Title: PE 18:0_20:3

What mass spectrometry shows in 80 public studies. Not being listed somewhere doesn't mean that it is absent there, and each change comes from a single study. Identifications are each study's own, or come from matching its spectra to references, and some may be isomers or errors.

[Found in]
• liver (Mus musculus) [8 studies]
• blood serum (Homo sapiens) [7 studies]
• blood plasma (Homo sapiens) [4 studies]
• heart (Mus musculus) [4 studies]
• HCT116 cells (Homo sapiens) [2 studies]
• breast milk (Homo sapiens) [2 studies]
• brain (Mus musculus) [2 studies]
• lung (Canis lupus familiaris) [1 study]
• lung (Canis lupus familiaris with Toxocara canis) [1 study]
• blood serum (Capra hircus) [1 study]
• CHO-K1 cells (Cricetulus griseus) [1 study]
• larva (Heligmosomoides polygyrus) [1 study]
• HEK293T cells (Homo sapiens) [1 study]
• iPSC-derived brain organoids (Homo sapiens) [1 study]
• breast cancer xenograft (Homo sapiens with Mus musculus) [1 study]
• breast cancer xenograft (Homo sapiens with Mus musculus with Gallus gallus) [1 study]
• DLD-1 cells (Homo sapiens) [1 study]
• LIM1215 cells (Homo sapiens) [1 study]
• NCI-H460 cells (Homo sapiens) [1 study]
• HEC-1-B cells (Homo sapiens) [1 study]
• N/TERT-1 cells (Homo sapiens) [1 study]
• 786-O xenograft tumor (Homo sapiens with Mus musculus) [1 study]
• SH-SY5Y cells (Homo sapiens) [1 study]
• saliva (Homo sapiens) [1 study]
• urine (Homo sapiens) [1 study]
• gingiva (Homo sapiens) [1 study]
• meningioma (Homo sapiens) [1 study]
• OVCAR-8 cells (Homo sapiens) [1 study]
• 786-O cells (Homo sapiens) [1 study]
• corpus callosum (Homo sapiens) [1 study]
• PANC-1 cells (Homo sapiens) [1 study]
• SW1990 cells (Homo sapiens) [1 study]
• breast cancer cell lines (Homo sapiens) [1 study]
• embryonic fibroblasts (Mus musculus) [1 study]
• bone marrow-derived dendritic cells (Mus musculus) [1 study]
• striatum (Mus musculus) [1 study]
• chondrocytes (Mus musculus) [1 study]
• EO771 cells (Mus musculus) [1 study]
• cancer-associated adipocytes (Mus musculus) [1 study]
• tumor-associated macrophages (Mus musculus) [1 study]
• bone marrow-derived osteoclasts (Mus musculus) [1 study]
• blood plasma (Mus musculus) [1 study]
• BV-2 cells (Mus musculus) [1 study]
• skin wound (Mus musculus) [1 study]
• spleen B cells (Mus musculus) [1 study]
• skin (Mus musculus) [1 study]
• inguinal white adipose tissue (Mus musculus) [1 study]
• tear fluid (Mus musculus) [1 study]
• colon (Mus musculus) [1 study]
• C2C12 cells (Mus musculus) [1 study]
• hepatocytes (Mus musculus) [1 study]
• milk (Mus musculus) [1 study]
• blood serum (Mus musculus) [1 study]
• renal proximal tubule cells (Mus musculus) [1 study]
• CD8-positive T cells (Mus musculus) [1 study]
• kidney (Mus musculus) [1 study]
• testis (Mus musculus) [1 study]
• bone marrow-derived megakaryocytes (Mus musculus) [1 study]
• cerebral cortex (Mus musculus) [1 study]
• retina (Mus musculus) [1 study]
• alveolar macrophages (Mus musculus) [1 study]
• skeletal muscle satellite cells (Ovis aries) [1 study]
• left ventricle (Papio anubis) [1 study]
• liver (Rattus norvegicus) [1 study]
• cardiomyocytes (Rattus norvegicus) [1 study]
• backfat (Sus scrofa) [1 study]
• blubber (Tursiops truncatus) [1 study]

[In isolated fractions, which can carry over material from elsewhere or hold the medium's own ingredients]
• Huh7 cells, Golgi apparatus (Homo sapiens) [1 study]

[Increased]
• serum of adult COVID-19 patients without major comorbidities; fatal vs asymptomatic COVID-19: 1.9-fold (n=16)
• megakaryocytes differentiated in culture with thrombopoietin from bone marrow cells of C57BL/6J mice; day 3 vs day 1 of megakaryocyte differentiation: 5.6-fold (n=3)
• megakaryocytes differentiated in culture with thrombopoietin from bone marrow cells of C57BL/6J mice; day 7 vs day 1 of megakaryocyte differentiation: 6.4-fold (n=3)
• splenic CD8+ T cells from 8-week-old C57BL/6J mice, cultured in vitro; 48 h activation vs naive (0 h): 2.3-fold (n=3)
• splenic CD8+ T cells from 8-week-old C57BL/6J mice, cultured in vitro; 12 h activation vs naive (0 h): 1.6-fold (n=3)
• splenic CD8+ T cells from 8-week-old C57BL/6J mice, cultured in vitro; 24 h activation vs naive (0 h): 3-fold (n=3)
• splenic CD8+ T cells from 8-week-old C57BL/6J mice, cultured in vitro; 96 h after activation vs naive (0 h): 3.2-fold (n=3)
• mouse EO771 breast cancer cells; palmitoleic acid (5 µM, 2 days) vs DMSO: 2.5-fold (n=3)
• kidneys of 8-month-old female C57BL/6J mice; avasimibe vs none, both on a high-fat diet: 1.6-fold (n=3)
• retinas of C57BL/6J mouse pups; oxygen-induced retinopathy vs normal development, postnatal day 15: 1.9-fold (n=6)
• retinas of C57BL/6J mouse pups; oxygen-induced retinopathy vs normal development, postnatal day 17: 1.8-fold (n=6)

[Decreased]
• human HCT116 colorectal cancer cells; ECI2 overexpression vs negative control vector: 1.7-fold (n=3)
• kidneys of 8-month-old female C57BL/6J mice; high-fat diet vs normal control chow: 2.1-fold (n=3)
• human OVCAR-8 ovarian carcinoma cells; MMD knockout vs non-targeting control: 4.9-fold (n=3)
• human OVCAR-8 ovarian carcinoma cells; MBOAT7 sgRNA vs non-targeting sgRNA, both with empty vector: 2.2-fold (n=3)